# Amino acids and biogenic amines in capillary blood plasma of rhesus macaques during Plasmodium knowlesi infection

Rhesus macaques were infected with Plasmodium knowlesi sporozoites, a malaria parasite of macaques that also causes human disease, and ear-prick capillary blood was sampled every other day through acute infection. Its plasma was analysed with a targeted liquid chromatography tandem mass spectrometry panel for amino acids and biogenic amines. Samples from all days are combined here, including days after one animal received a subcurative dose of artemether.

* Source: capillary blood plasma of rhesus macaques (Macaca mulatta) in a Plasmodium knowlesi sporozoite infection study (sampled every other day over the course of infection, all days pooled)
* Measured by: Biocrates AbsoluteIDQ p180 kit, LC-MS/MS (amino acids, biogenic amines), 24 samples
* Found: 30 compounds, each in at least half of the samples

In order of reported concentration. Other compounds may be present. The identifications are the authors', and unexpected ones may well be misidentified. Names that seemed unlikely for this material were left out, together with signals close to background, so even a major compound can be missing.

* Glutamine
* Alanine
* Proline
* Serine
* Taurine
* Valine
* Leucine
* Lysine
* Arginine
* Threonine
* Glutamic acid
* Histidine
* Isoleucine
* Phenylalanine
* Asparagine
* Creatinine
* Tyrosine
* Ornithine
* Tryptophan
* Citrulline
* Aspartic acid
* trans-4-Hydroxyproline
* N-Acetylornithine
* Methionine sulfoxide
* 2-Aminoadipic acid
* Kynurenine
* Spermidine
* ADMA
* Serotonin
* Spermine

Glutamine is the most abundant amino acid, followed by alanine, proline and serine, with valine and leucine close behind. Taurine ranks high, and ear-prick plasma may carry material released from blood cells. Because the samples span the whole infection, this profile averages over changing disease states. The 24 samples are repeated draws from only two animals.